Lipid species in blood serum of cancer-free adults from a cancer screening trial

Serum came from participants in a large US screening trial for prostate, lung, colorectal and ovarian cancer. These participants did not develop pancreatic cancer and served as matched controls in a study of pancreatic cancer risk. Lipids were profiled by reverse-phase chromatography with positive-mode mass spectrometry.

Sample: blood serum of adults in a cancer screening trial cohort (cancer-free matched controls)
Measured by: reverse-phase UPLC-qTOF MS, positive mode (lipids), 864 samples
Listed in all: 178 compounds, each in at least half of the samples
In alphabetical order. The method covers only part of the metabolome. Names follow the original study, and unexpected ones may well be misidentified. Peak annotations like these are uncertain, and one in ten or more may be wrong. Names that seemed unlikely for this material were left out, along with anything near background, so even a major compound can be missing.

CAR 12:0
CAR 14:0
CAR 16:0
CAR 18:0
CAR 18:1
CAR 18:2
CE 16:1
CE 16:2
CE 18:2
CE 18:3
CE 20:3
CE 20:4
CE 20:5
CE 22:6
Cer 18:0_16:0
Cer 18:1/18:0
Cer 18:2_16:0
Cer 34:1
Cer 36:2;O2
Cer 39:1
Cer 40:0
Cer 40:1
Cer 40:2;O2
Cer 41:1
Cer 42:0
Cer 42:1
Cer 44:1;O2
GlcCer 42:1;O2
GM3 18:1;O2/16:0
GM3 18:1;O2/18:0
GM3 18:1;O2/24:0
GM3 18:1;O2/24:1
Hex3Cer 34:1;O2
LacCer 32:1;O2
LacCer 34:0
LPC 14:0
LPC 15:0
LPC 16:0
LPC 16:1
LPC 17:0
LPC 17:1
LPC 18:0
LPC 18:1
LPC 18:2
LPC 18:3
LPC 20:0
LPC 20:1
LPC 20:2
LPC 20:4
LPC 22:1
LPC 22:4
LPC O-16:0
LPC P-16:0
LPC P-18:0
LPC P-18:0 or LPC O-18:1
LPC P-18:1 or LPC O-18:2
LPE 16:0
LPE 16:1
LPE 18:0
LPE 18:2
LPE 22:6
MG 18:2
PC 28:0
PC 30:1
PC 31:0
PC 32:0
PC 32:1
PC 33:0
PC 33:1
PC 33:2
PC 34:0
PC 34:2
PC 35:2
PC 35:3
PC 36:1
PC 36:3
PC 36:5
PC 36:6
PC 38:2
PC 38:4
PC 38:5
PC 39:6
PC 40:4
PC 40:6
PC O-30:1 or PC P-30:0
PC O-32:0
PC O-32:1 or PC P-32:0
PC O-34:1 or PC P-34:0
PC O-34:3 or PC P-34:2
PC O-36:5 or PC P-36:4
PC O-38:6 or PC P-38:5
PC O-40:2 or PC P-40:1
PC O-40:5 or PC P-40:4
PC O-40:7 or PC P-40:6
PE 36:4
PE O-34:3 or PE P-34:2
PE O-36:5 or PE P-36:4
PE O-38:5 or PE P-38:4
PE O-40:7 or PE P-40:6
SM 32:0;O2
SM 32:1;O2
SM 32:2;O2
SM 33:1;O2
SM 34:0;O2
SM 34:1;O2
SM 34:2;O2
SM 36:0
SM 36:1;O2
SM 36:2;O2
SM 36:3;O2
SM 39:1
SM 40:1;O2
SM 40:2
SM 41:1;O2
SM 41:2
SM 42:1;O2
SM 42:2;O2
SM 43:1;O2
SM 43:2;O2
SM 44:2;O2
TG 12:0_12:0_16:0
TG 14:0_16:0_18:1
TG 16:0_16:1_18:2
TG 16:1_18:1_18:2
TG 42:0
TG 42:1
TG 42:2
TG 46:0
TG 46:1
TG 46:2
TG 46:3
TG 46:4
TG 47:0
TG 48:0
TG 48:2
TG 48:3
TG 48:4
TG 49:1
TG 49:2
TG 49:3
TG 50:0
TG 50:1
TG 50:2
TG 50:4
TG 50:5
TG 51:1
TG 51:2
TG 51:3
TG 51:4
TG 51:5
TG 52:0
TG 52:1
TG 52:5
TG 52:6
TG 53:2
TG 53:3
TG 53:4
TG 54:1
TG 54:2
TG 54:3
TG 54:4
TG 54:5
TG 54:6
TG 54:7
TG 55:3
TG 55:4
TG 55:5
TG 56:1
TG 56:2
TG 56:3
TG 56:6
TG 56:7
TG 56:8
TG 57:6
TG 58:6
TG 58:8
TG 58:9
TG 60:12

Most of the lipids detected belong to classes carried in circulating lipoproteins. They include triglycerides, phosphatidylcholines, sphingomyelins, lysophosphatidylcholines and ceramides, together with smaller numbers of cholesteryl esters, gangliosides and long-chain acylcarnitines. Several ether-linked phospholipids are reported with two possible assignments, because plasmanyl and plasmenyl forms cannot be told apart by mass alone.